## Linoleamide

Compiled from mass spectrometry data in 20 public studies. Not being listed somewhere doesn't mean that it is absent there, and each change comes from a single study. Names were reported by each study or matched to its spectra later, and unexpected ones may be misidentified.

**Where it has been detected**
- blood plasma (Homo sapiens) [5 studies]
- blood serum (Mus musculus) [4 studies]
- blood serum (Homo sapiens) [2 studies]
- feces (Felis catus) [1 study]
- feces (Homo sapiens) [1 study]
- Panc 10.05 cells (Homo sapiens) [1 study]
- liver (Mus musculus) [1 study]
- feces (Mus musculus) [1 study]
- colon (Mus musculus) [1 study]
- blood plasma (Mus musculus) [1 study]
- cecal content (Mus musculus) [1 study]
- blood serum (Rattus norvegicus) [1 study]